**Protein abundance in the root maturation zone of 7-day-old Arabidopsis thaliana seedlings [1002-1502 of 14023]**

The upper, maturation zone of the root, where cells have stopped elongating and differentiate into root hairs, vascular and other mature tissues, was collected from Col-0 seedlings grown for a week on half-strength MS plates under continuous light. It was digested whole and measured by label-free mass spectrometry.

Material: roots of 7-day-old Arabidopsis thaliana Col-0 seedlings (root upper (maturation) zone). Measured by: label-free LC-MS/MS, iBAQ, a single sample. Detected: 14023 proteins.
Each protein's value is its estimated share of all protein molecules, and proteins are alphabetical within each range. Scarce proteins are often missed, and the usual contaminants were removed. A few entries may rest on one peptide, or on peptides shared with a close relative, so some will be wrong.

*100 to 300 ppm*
Gene	Protein
4CLL7	4-coumarate--CoA ligase-like 7
AAE7	Acetate/butyrate--CoA ligase AAE7, peroxisomal
AAO1	Indole-3-acetaldehyde oxidase
AARE	Acylamino-acid-releasing enzyme
ABCB4	ABC transporter B family member 4
ABCE2	ABC transporter E family member 2
ABCG36	ABC transporter G family member 36
ABCI21	ABC transporter I family member 21
ACBP4	Acyl-CoA-binding domain-containing protein 4
ACLB-1	ATP-citrate synthase beta chain protein 1
ACP3	Acyl carrier protein 3, chloroplastic
ACS	Acetyl-coenzyme A synthetase, chloroplastic/glyoxysomal
ACT1	
ACX3	Acyl-coenzyme A oxidase 3, peroxisomal
AHASS1	Acetolactate synthase small subunit 1, chloroplastic
AHL19	AT-hook motif nuclear-localized protein 19
AIG2B	Protein AIG2 B
AKHSDH1	Bifunctional aspartokinase/homoserine dehydrogenase 1, chloroplastic
AKR2B	Ankyrin repeat domain-containing protein 2B
ALS	Acetolactate synthase, chloroplastic
ALY3	THO complex subunit 4C
AOC4	Allene oxide cyclase 4, chloroplastic
APF2	Aspartyl protease family protein 2
APP1	Aminopeptidase P1
APT1	Adenine phosphoribosyltransferase 1, chloroplastic
ARF3	ADP-ribosylation factor 3
ARL8A	ADP-ribosylation factor-like protein 8a
ARP2	Large ribosomal subunit protein uL3y
ARP4	Actin-related protein 4
ASB2	Anthranilate synthase beta subunit 2, chloroplastic
At1g02335	Germin-like protein subfamily 2 member 2
At1g02360	Glycoside hydrolase family 19 catalytic domain-containing protein
At1g07750	AT1G07750 protein
At1g08160	Uncharacterized protein At1g08160
At1g14010	Transmembrane emp24 domain-containing protein p24delta7
At1g19130	RmlC-like jelly roll fold protein
At1g23440	(thale cress) hypothetical protein
At1g24050	At1g24050/T23E23_11
At1g26850	Probable methyltransferase PMT2
At1g27350	At1g27330
AT1G29250	
At1g29470	Probable methyltransferase PMT24
At1g42960	Inner membrane localized protein
At1g43190	Polypyrimidine tract-binding protein homolog 3
At1g47710	Serpin-ZX
AT1G48860	
At1g50380	Prolyl endopeptidase
At1g51840	Malectin-like domain-containing protein
At1g52670	(thale cress) hypothetical protein
At1g52730	Serine-threonine kinase receptor-associated protein
At1g56580	(thale cress) hypothetical protein
At1g60420	Probable nucleoredoxin 1
At1g62640	Beta-ketoacyl-[acyl-carrier-protein] synthase III, chloroplastic
At1g63660	GMP synthase [glutamine-hydrolyzing]
At1g71840	Transducin family protein / WD-40 repeat family protein
At1g71950	Inhibitor I9 domain-containing protein
At1g72230	(thale cress) hypothetical protein
At1g72550	Phenylalanine--tRNA ligase beta subunit, cytoplasmic
At1g74260	Probable phosphoribosylformylglycinamidine synthase, chloroplastic/mitochondrial
At1g76010	Uncharacterized protein At1g76010
At2g03510	Expressed protein
At2g04520	Eukaryotic translation initiation factor 4C
At2g05830	Methylthioribose-1-phosphate isomerase
At2g15220	Plant basic secretory protein (BSP) family protein
At2g16930	50S ribosomal protein L27
At2g18110	Elongation factor 1-delta 2
At2g19940	Probable N-acetyl-gamma-glutamyl-phosphate reductase, chloroplastic
At2g21390	Coatomer subunit alpha-2
At2g22230	3-hydroxyacyl-[acyl-carrier-protein] dehydratase
At2g23540	GDSL esterase/lipase At2g23540
At2g33210	Chaperonin CPN60-like 1, mitochondrial
At2g33410	RRM domain-containing protein
At2g33590	CRL1
At2g34040	Apoptosis inhibitory protein 5 (API5)
At2g35010	Thioredoxin O1, mitochondrial
At2g35040	MGS-like domain-containing protein
At2g35605	(thale cress) hypothetical protein
At2g35810	Ureidoglycolate hydrolase
At2g37690	phosphoribosylaminoimidazole carboxylase
At2g39960	Signal peptidase complex subunit 2
At2g40290	Eukaryotic translation initiation factor 2 subunit alpha homolog
At2g42710	Uncharacterized protein At2g42710
At2g44050	6,7-dimethyl-8-ribityllumazine synthase, chloroplastic
At2g45640	Histone deacetylase complex subunit SAP18
At2g47710	Adenine nucleotide alpha hydrolases-like superfamily protein
At2g47970	NPL4-like protein 2
At3g02200	Eukaryotic translation initiation factor 3 subunit M
At3g02760	Histidine--tRNA ligase, cytoplasmic
At3g03100	Probable NADH dehydrogenase [ubiquinone] 1 alpha subcomplex subunit 12
At3g03270	(thale cress) hypothetical protein
At3g03920	Putative H/ACA ribonucleoprotein complex subunit 1-like protein 1
At3g05900	Uncharacterized protein
At3g07320	glucan endo-1,3-beta-D-glucosidase
At3g09925	Pollen Ole e 1 allergen and extensin family protein
At3g11400	Eukaryotic translation initiation factor 3 subunit like protein
At3g11710	Lysine--tRNA ligase, cytoplasmic
At3g12050	Uncharacterized protein At3g12050
At3g12260	NADH dehydrogenase [ubiquinone] 1 alpha subcomplex subunit 6
At3g12800	Peroxisomal 2,4-dienoyl-CoA reductase [(3E)-enoyl-CoA-producing]
At3g15020	Malate dehydrogenase 2, mitochondrial
At3g15090	AT3g15090/K15M2_24
At3g18860	Transducin family protein / WD-40 repeat family protein
At3g20790	NAD(P)-binding Rossmann-fold superfamily protein
At3g23620	Ribosome production factor 2 homolog
At3g26450	Major latex protein, putative
At3g27570	AT3g27570/MMJ24_12
AT3G52500	
At3g52990	Pyruvate kinase
At3g53180	Nodulin / glutamate-ammonia ligase-like protein
At3g53970	Probable proteasome inhibitor
At3g57050	Cystathionine beta-lyase, chloroplastic
At3g57890	TBCC domain-containing protein 1
AT3G61820	
At3g62530	Uncharacterized protein At3g62530
At4g00090	AT4g00090/F6N15_8
At4g00585	Transmembrane protein
At4g01870	TolB protein-like protein
At4g02370	AT4g02370 protein
At4g05400	At4g05400
At4g13360	3-hydroxyisobutyryl-CoA hydrolase-like protein 3, mitochondrial
At4g15610	CASP-like protein 1D1
AT4G17100	
At4g18030	Probable methyltransferase PMT14
At4g22670	FAM10 family protein At4g22670
At4g23620	Ribosomal protein L25/Gln-tRNA synthetase, anti-codon-binding domain-containing protein
At4g26910	Dihydrolipoyllysine-residue succinyltransferase component of 2-oxoglutarate dehydrogenase complex 2, mitochondrial
At4g29120	Probable 3-hydroxyisobutyrate dehydrogenase-like 1, mitochondrial
At4g29480	(thale cress) hypothetical protein
At4g29690	At4g29690
At4g29700	Uncharacterized protein
At4g30140	GDSL esterase/lipase At4g30140
At4g30220	Probable small nuclear ribonucleoprotein F
At4g32130	ER membrane protein complex subunit 7 homolog
At4g36195	Prolyl carboxypeptidase like protein
At4g36750	Probable NAD(P)H dehydrogenase (quinone) FQR1-like 2
At5g01750	Protein LURP-one-related 15
At5g02050	At5g02050
At5g04600	(thale cress) hypothetical protein
At5g04830	(thale cress) hypothetical protein
At5g10730	NAD(P)-binding domain-containing protein
At5g10780	ER membrane protein complex subunit 4
At5g10830	(thale cress) hypothetical protein
At5g10920	Argininosuccinate lyase, chloroplastic
At5g11810	Uncharacterized protein
At5g13980	Probable alpha-mannosidase At5g13980
At5g14590	Isocitrate dehydrogenase [NADP], chloroplastic/mitochondrial
At5g15320	ATP synthase E chain
At5g16450	Putative 4-hydroxy-4-methyl-2-oxoglutarate aldolase 2
At5g17000	2-alkenal reductase [NAD(P)(+)]
At5g19860	Uncharacterized protein
At5g20060	Alpha/beta-Hydrolases superfamily protein
At5g21105	L-ascorbate oxidase
At5g22880	Histone H2B.10
At5g23535	(thale cress) hypothetical protein
At5g23890	AT5G23890 protein
At5g24165	(thale cress) hypothetical protein
At5g28840	GDP-mannose 3,5-epimerase
At5g36230	ARM repeat superfamily protein
At5g38910	Putative germin-like protein subfamily 1 member 9
At5g38940	Germin-like protein subfamily 1 member 11
At5g42100	Glucan endo-1,3-beta-glucosidase 10
At5g48480	Uncharacterized protein At5g48480
At5g51830	Probable fructokinase-7
At5g53140	Probable protein phosphatase 2C 76
At5g57330	glucose-6-phosphate 1-epimerase
AT5G59613	
At5g61510	Probable quinone oxidoreductase
AT5G63620	
At5g67490	Succinate dehydrogenase assembly factor 4, mitochondrial
ATP4	ATP synthase protein MI25
ATS3A	Embryo-specific protein ATS3A
ATTI4	Defensin-like protein 196
ATTLL1	
AZI1	pEARLI1-like lipid transfer protein 1
BCA5	Beta carbonic anhydrase 5, chloroplastic
BCAT4	Methionine aminotransferase BCAT4
BCCP1	Biotin carboxyl carrier protein of acetyl-CoA carboxylase 1, chloroplastic
BCCP2	Biotin carboxyl carrier protein of acetyl-CoA carboxylase 2, chloroplastic
BETAB-AD	Beta-adaptin-like protein B
BIP1	Heat shock 70 kDa protein BIP1
BOB1	Protein BOBBER 1
BOU	Mitochondrial carnitine/acylcarnitine carrier-like protein
BPA1	Binding partner of ACD11 1
CAC3	Acetyl-coenzyme A carboxylase carboxyl transferase subunit alpha, chloroplastic
CAD1	Probable cinnamyl alcohol dehydrogenase 1
CCD1	Carotenoid 9,10(9',10')-cleavage dioxygenase 1
CCT5	T-complex protein 1 subunit epsilon
CDA1	Cytidine deaminase 1
CEP2	KDEL-tailed cysteine endopeptidase CEP2
CEQORH	Chloroplast envelope quinone oxidoreductase homolog
CHI-B	Basic endochitinase B
ChiC	Class V chitinase
CIB22	NADH dehydrogenase [ubiquinone] 1 beta subcomplex subunit 9
CLB	Calcium-dependent lipid-binding protein
CLO	110 kDa U5 small nuclear ribonucleoprotein component CLO
CML13	Probable calcium-binding protein CML13
COPT2	Copper transporter 2
COR47	Dehydrin COR47
CP29B	RNA-binding protein CP29B, chloroplastic
CP31A	31 kDa ribonucleoprotein, chloroplastic
CPA	N-carbamoylputrescine amidase
CPN60B3	Chaperonin 60 subunit beta 3, chloroplastic
CSD2	Superoxide dismutase [Cu-Zn] 2, chloroplastic
CSP4	Cold shock domain-containing protein 4
CSY2	Citrate synthase 2, peroxisomal
CuAOzeta	Amine oxidase [copper-containing] zeta, peroxisomal
CXE2	Probable carboxylesterase 2
CYB561A	Transmembrane ascorbate ferrireductase 1
CYN	Cyanate hydratase
CYOP	Probable cytosolic oligopeptidase A
CYP18-2	Peptidyl-prolyl cis-trans isomerase CYP18-2
CYP22	Peptidyl-prolyl cis-trans isomerase CYP22
CYP71B6	Cytochrome P450 71B6
CYP81F4	Cytochrome P450 81F4
CYS6	Cysteine proteinase inhibitor 6
DCP5	Protein decapping 5
DDI1	Protein DNA-DAMAGE INDUCIBLE 1
DHQS	3-dehydroquinate synthase, chloroplastic
DIR10	Dirigent protein 10
DIR9	Dirigent protein 9
DJ1B	Protein DJ-1 homolog B
DJ1D	Protein DJ-1 homolog D
DPE2	4-alpha-glucanotransferase DPE2
DRG1	Developmentally-regulated G-protein 1
DRG3	Developmentally-regulated G-protein 3
DRP1A	Phragmoplastin DRP1A
DRP1C	Phragmoplastin DRP1C
DRP2B	Dynamin-2B
DRT102	DNA damage-repair/toleration protein DRT102
DUT	Deoxyuridine 5'-triphosphate nucleotidohydrolase
DWF5	7-dehydrocholesterol reductase
ECA1	Calcium-transporting ATPase 1, endoplasmic reticulum-type
ECH2	Enoyl-CoA hydratase 2, peroxisomal
ECHIA	Probable enoyl-CoA hydratase 1, peroxisomal
ECR	Very-long-chain enoyl-CoA reductase
ECT2	YTH domain-containing protein ECT2
EIF2B	Eukaryotic translation initiation factor 2 subunit beta
EMB1027	Arginine--tRNA ligase, chloroplastic/mitochondrial
EMB2360	Glutathione reductase, chloroplastic
ENODL19	Early nodulin-like protein 19
ENODL2	Early nodulin-like protein 2
ERD15	Protein EARLY RESPONSIVE TO DEHYDRATION 15
ERD7	Protein EARLY-RESPONSIVE TO DEHYDRATION 7, chloroplastic
ERDJ3B	DnaJ protein ERDJ3B
EULS3	Ricin B-like lectin EULS3
EXL2	Protein EXORDIUM-like 2
EXPA15	Expansin-A15
F6'H1	Feruloyl CoA ortho-hydroxylase 1
FACT	Fatty alcohol:caffeoyl-CoA acyltransferase
FAX3	Protein FATTY ACID EXPORT 3, chloroplastic
FBA6	Fructose-bisphosphate aldolase 6, cytosolic
FER3	Ferritin-3, chloroplastic
FLA1	Fasciclin-like arabinogalactan protein 1
FLA13	Fasciclin-like arabinogalactan protein 13
G6PD6	Glucose-6-phosphate 1-dehydrogenase 6, cytoplasmic
GAL1	Galactokinase
GAPC2	Glyceraldehyde-3-phosphate dehydrogenase GAPC2, cytosolic
GDPD5	Glycerophosphodiester phosphodiesterase GDPD5
GDPDL3	Glycerophosphodiester phosphodiesterase GDPDL3
GDPDL4	Glycerophosphodiester phosphodiesterase GDPDL4
GGAT1	Glutamate--glyoxylate aminotransferase 1
GGH2	Gamma-glutamyl hydrolase 2
GLDP2	Glycine dehydrogenase (decarboxylating) 2, mitochondrial
GLO5	Glycolate oxidase 3
GRF3	14-3-3-like protein GF14 psi
GRF7	14-3-3-like protein GF14 nu
GSA2	Glutamate-1-semialdehyde 2,1-aminomutase 2, chloroplastic
GSH2	Glutathione synthetase, chloroplastic
GSTU22	Glutathione S-transferase U22
GSTU25	Glutathione S-transferase U25
GSTU27	Glutathione S-transferase U27
HDT2	Histone deacetylase HDT2
HDT4	Histone deacetylase HDT4
HHT1	Omega-hydroxypalmitate O-feruloyl transferase
HIPP25	Heavy metal-associated isoprenylated plant protein 25
HISN1A	ATP phosphoribosyltransferase 1, chloroplastic
HISN4	Imidazole glycerol phosphate synthase hisHF, chloroplastic
HMGS	Hydroxymethylglutaryl-CoA synthase
HPR2	Glyoxylate/hydroxypyruvate reductase A HPR2
HS1	Stress-response A/B barrel domain-containing protein HS1
HSK	Homoserine kinase
HST	Shikimate O-hydroxycinnamoyltransferase
IDH2	Isocitrate dehydrogenase [NAD] regulatory subunit 2, mitochondrial
ILL4	IAA-amino acid hydrolase ILR1-like 4
IMPA2	Importin subunit alpha-2
IMPDH	Inosine-5'-monophosphate dehydrogenase 1
KDSA1	2-dehydro-3-deoxyphosphooctonate aldolase 1
KDSB	3-deoxy-manno-octulosonate cytidylyltransferase, mitochondrial
KIN10	SNF1-related protein kinase catalytic subunit alpha KIN10
LA1	La protein 1
LAC3	Laccase-3
LACS6	Long chain acyl-CoA synthetase 6, peroxisomal
LAP2	Leucine aminopeptidase 2, chloroplastic
LEA14	Probable desiccation-related protein LEA14
LIGB	Extradiol ring-cleavage dioxygenase
LOX1	Linoleate 9S-lipoxygenase 1
LRX6	Leucine-rich repeat extensin-like protein 6
LSM6A	Sm-like protein LSM6A
LTP10	Non-specific lipid-transfer protein 10
LTPG1	Non-specific lipid transfer protein GPI-anchored 1
LTPG22	Non-specific lipid transfer protein GPI-anchored 22
LYM1	LysM domain-containing GPI-anchored protein 1
MAGO	Protein mago nashi homolog
MDAR3	Monodehydroascorbate reductase 3
MEFG2	Elongation factor G-2, mitochondrial
Mge2	GrpE protein homolog 2, mitochondrial
MIC10	MICOS complex subunit MIC10
MIC60	MICOS complex subunit MIC60, mitochondrial
MIRO1	Mitochondrial Rho GTPase 1
MORF8	Multiple organellar RNA editing factor 8, chloroplastic/mitochondrial
MPPalpha2	Probable mitochondrial-processing peptidase subunit alpha-2, chloroplastic/mitochondrial
MSI4	WD-40 repeat-containing protein MSI4
MTN1	5'-methylthioadenosine nucleosidase
MVP1	Inactive GDSL esterase/lipase-like protein 25
NAA15	N-terminal acetyltransferase A complex auxiliary subunit NAA15
NAD-ME1	NAD-dependent malic enzyme 1, mitochondrial
NAD-ME2	NAD-dependent malic enzyme 2, mitochondrial
NADP-ME1	NADP-dependent malic enzyme 1
NADP-ME4	NADP-dependent malic enzyme 4, chloroplastic
NAP1;1	Nucleosome assembly protein 1;1
NAP1;2	Nucleosome assembly protein 1;2
NCL	Sodium/calcium exchanger NCL
ND1	NADH-ubiquinone oxidoreductase chain 1
NDB2	External alternative NAD(P)H-ubiquinone oxidoreductase B2, mitochondrial
NIFS1	Cysteine desulfurase, mitochondrial
NIT2	Nitrilase 2
NOP5-1	Probable nucleolar protein 5-1
NPC3	Non-specific phospholipase C3
NQR	NADPH:quinone oxidoreductase
NRT3.1	High-affinity nitrate transporter 3.1
NSF	Vesicle-fusing ATPase
NSH3	Nucleoside hydrolase 3
NSN1	Guanine nucleotide-binding protein-like NSN1
NSP5	Thiohydroximate-O-sulfate sulfur/sulfate-lyase (nitrile-forming) NSP5
NTF2	Nuclear transport factor 2
NUDT3	Nudix hydrolase 3
OEP24B	Outer envelope pore protein 24B, chloroplastic
OMTF3	
OSCA3.1	Hyperosmolality-gated Ca2+ permeable channel 3.1
OST1A	Dolichyl-diphosphooligosaccharide--protein glycosyltransferase subunit 1A
OTC	Ornithine transcarbamylase, chloroplastic
OVA9	Glutamine--tRNA ligase, cytoplasmic
OXP1	5-oxoprolinase 1
P5CSB	Delta-1-pyrroline-5-carboxylate synthase B
PABN1	Polyadenylate-binding protein 1
PAE11	Pectin acetylesterase 11
PAE7	Pectin acetylesterase 7
PAPP5	Serine/threonine-protein phosphatase 5
PAT	Bifunctional aspartate aminotransferase and glutamate/aspartate-prephenate aminotransferase
PBP2	PYK10-binding protein 2
PCR2	Protein PLANT CADMIUM RESISTANCE 2
PCS1	Glutathione gamma-glutamylcysteinyltransferase 1
PDC2	Pyruvate decarboxylase 2
PDCB1	PLASMODESMATA CALLOSE-BINDING PROTEIN 1
PDCB4	PLASMODESMATA CALLOSE-BINDING PROTEIN 4
PDH-E1 BETA	Pyruvate dehydrogenase E1 component subunit beta-2, chloroplastic
PER31	Peroxidase 31
PER35	Peroxidase 35
PER42	Peroxidase 42
PER56	Peroxidase 56
PER64	Peroxidase 64
PER73	Peroxidase 73
PFD2	Prefoldin subunit 2
PFK7	ATP-dependent 6-phosphofructokinase 7
PGD1	6-phosphogluconate dehydrogenase, decarboxylating 1, chloroplastic
PGDH2	D-3-phosphoglycerate dehydrogenase 2, chloroplastic
PGL3	6-phosphogluconolactonase 3, chloroplastic
PHB1	Prohibitin-1, mitochondrial
PHOS34	Universal stress protein PHOS34
PHT1-1	Inorganic phosphate transporter 1-1
PIP2-3	Aquaporin PIP2-3
PIRL9	Plant intracellular Ras-group-related LRR protein 9
PME17	Probable pectinesterase/pectinesterase inhibitor 17
PMRT15	Protein arginine N-methyltransferase 1.5
PPA2	Soluble inorganic pyrophosphatase 2
PPA6	Soluble inorganic pyrophosphatase 6, chloroplastic
PPC2	Phosphoenolpyruvate carboxylase 2
PPT1	Phosphoenolpyruvate/phosphate translocator 1, chloroplastic
PRA1B1	PRA1 family protein B1
PRMT11	Protein arginine N-methyltransferase 1.1
PROC1	Pyrroline-5-carboxylate reductase
PRP19A	Pre-mRNA-processing factor 19 homolog 1
PSAT2	Phosphoserine aminotransferase 2, chloroplastic
PSL4	Glucosidase 2 subunit beta
PTP1	Protein-tyrosine-phosphatase PTP1
PURA1	Transcription factor Pur-alpha 1
PVA11	Vesicle-associated protein 1-1
PXM16	Insulin-degrading enzyme-like 1, peroxisomal
PYRD	Dihydroorotate dehydrogenase (quinone), mitochondrial
QCR6-1	Cytochrome b-c1 complex subunit 6-1, mitochondrial
RABD2B	Ras-related protein RABD2b
RABF1	Ras-related protein RABF1
RAD23C	Ubiquitin receptor RAD23c
RAD52-2	DNA repair RAD52-like protein 2, chloroplastic
RANGAP1	RAN GTPase-activating protein 1
RBG6	Small ribosomal subunit protein mS86
RBP47B	Polyadenylate-binding protein RBP47B
RBP47C	Polyadenylate-binding protein RBP47C
RD21C	Probable cysteine protease RD21C
RER2	Protein RETICULATA-RELATED 2, chloroplastic
RER4	Protein RETICULATA-RELATED 4, chloroplastic
RGGB	RGG repeats nuclear RNA binding protein B
RGGC	RGG repeats nuclear RNA binding protein C
RH7	DEAD-box ATP-dependent RNA helicase 7
RHD3	Protein ROOT HAIR DEFECTIVE 3
RNU1	U1 small nuclear ribonucleoprotein 70 kDa
RPL10A	Large ribosomal subunit protein uL16z
RPL14A	Large ribosomal subunit protein eL14z
RPL17A	Large ribosomal subunit protein uL22z
RPL21M	Large ribosomal subunit protein bL21m
RPL24B	Large ribosomal subunit protein eL24y
RPL5B	Large ribosomal subunit protein uL18y
RPN12A	26S proteasome non-ATPase regulatory subunit 8 homolog A
RPN3A	26S proteasome non-ATPase regulatory subunit 3 homolog A
RPN6	26S proteasome non-ATPase regulatory subunit 11 homolog
RPN8A	26S proteasome non-ATPase regulatory subunit 7 homolog A
RPP2D	Large ribosomal subunit protein P2w
RPS12C	Small ribosomal subunit protein eS12y
RPS19	Small ribosomal subunit protein uS19m
RPS19C	Small ribosomal subunit protein eS19x
RPS21C	Small ribosomal subunit protein eS21y
RPS3C	Small ribosomal subunit protein uS3x
RPS6A	Small ribosomal subunit protein eS6z
RPT2A	26S proteasome regulatory subunit 4 homolog A
RPT4A	26S proteasome regulatory subunit 10B homolog A
RRA3	Arabinosyltransferase RRA3
RSZ21	Serine/arginine-rich splicing factor RSZ21
RTNLB3	Reticulon-like protein B3
SAP130A	
SAR1B	Small COPII coat GTPase SAR1B
SBT1.7	Subtilisin-like protease SBT1.7
SEC13A	Protein transport protein SEC13 homolog A
SEC23B	Protein transport protein SEC23 B
SEC23F	Protein transport protein SEC23 F
SEC24A	Protein transport protein SEC24 A
SGT1B	Protein SGT1 homolog B
SHM2	Serine hydroxymethyltransferase 2, mitochondrial
sks17	
SKU5	Monocopper oxidase-like protein SKU5
SMD3B	Small nuclear ribonucleoprotein SmD3b
SMT1	Cycloartenol-C-24-methyltransferase
SOT17	Cytosolic sulfotransferase 17
SPDSYN2	Spermidine synthase 2
SRPP	Protein SEED AND ROOT HAIR PROTECTIVE PROTEIN
STL2P	SEC12-like protein 2
SUR1	S-alkyl-thiohydroximate lyase SUR1
TIC110	Protein TIC110, chloroplastic
TIC32	Short-chain dehydrogenase TIC 32, chloroplastic
TIF3D1	Eukaryotic translation initiation factor 3 subunit D
TIF3H1	Eukaryotic translation initiation factor 3 subunit H
TIF4A-2	Eukaryotic initiation factor 4A-2
TIM23-2	Mitochondrial import inner membrane translocase subunit TIM23-2
TIM44-2	Mitochondrial import inner membrane translocase subunit TIM44-2
TIP1-3	Aquaporin TIP1-3
TKL-2	Transketolase-2, chloroplastic
TMN1	Transmembrane 9 superfamily member 1
TMN7	Transmembrane 9 superfamily member 7
TOC34	Translocase of chloroplast 34, chloroplastic
TOC75-3	Protein TOC75-3, chloroplastic
TOM20-2	Mitochondrial import receptor subunit TOM20-2
TPL	Protein TOPLESS
TRXM2	Thioredoxin M2, chloroplastic
TSB1	Tryptophan synthase beta chain 1, chloroplastic
TSBtype2	
TUBB1	Tubulin beta-1 chain
TUBB9	Tubulin beta-9 chain
TUFA	Elongation factor Tu, chloroplastic
TWN2	Valine--tRNA ligase, mitochondrial 1
U2AF35A	Splicing factor U2af small subunit A
U2AF65A	Splicing factor U2af large subunit A
UAH	Ureidoglycolate hydrolase
UBC13	Ubiquitin-conjugating enzyme E2 13
UBC30	Ubiquitin-conjugating enzyme E2 30
UBC36	Ubiquitin-conjugating enzyme E2 36
UBP13	Ubiquitin C-terminal hydrolase 13
UBP14	Ubiquitin carboxyl-terminal hydrolase 14
UEV1D	Ubiquitin-conjugating enzyme E2 variant 1D
UGD3	UDP-glucose 6-dehydrogenase 3
UGD4	UDP-glucose 6-dehydrogenase 4
UGE4	UDP-glucose 4-epimerase 4
UGP2	UTP--glucose-1-phosphate uridylyltransferase 2
UGT72B1	UDP-glycosyltransferase 72B1
UGT72E1	UDP-glycosyltransferase 72E1
UGT73B3	UDP-glycosyltransferase 73B3
UGT74D1	UDP-glycosyltransferase 74D1
UGT76B1	UDP-glycosyltransferase 76B1
UGT78D2	Flavonol 3-O-glucosyltransferase
UGT89C1	Flavonol 7-O-rhamnosyltransferase
UKL2	Uridine/cytidine kinase UKL1, chloroplastic
UMK3	UMP-CMP kinase 3
UP3	Stress-response A/B barrel domain-containing protein UP3
VAMP721	Vesicle-associated membrane protein 721
VHA-B2	V-type proton ATPase subunit B2
VHA-D	V-type proton ATPase subunit D
VHA-d2	V-type proton ATPase subunit d2
VHA-H	V-type proton ATPase subunit H
VLN4	Villin-4
VSR4	Vacuolar-sorting receptor 4
WIN1	Acetylornithine aminotransferase, chloroplastic/mitochondrial
XTH19	Xyloglucan endotransglucosylase/hydrolase protein 19
XTH24	Xyloglucan endotransglucosylase/hydrolase protein 24